**TG 16:0_16:1_17:0**

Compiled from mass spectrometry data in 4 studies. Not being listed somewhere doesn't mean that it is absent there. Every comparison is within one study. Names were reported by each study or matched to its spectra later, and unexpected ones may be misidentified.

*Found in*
• milk (Mus musculus) — 1 study
• liver (Mus musculus) — 1 study
• retina (Mus musculus) — 1 study
• cultured cells (Mycolicibacterium smegmatis) — 1 study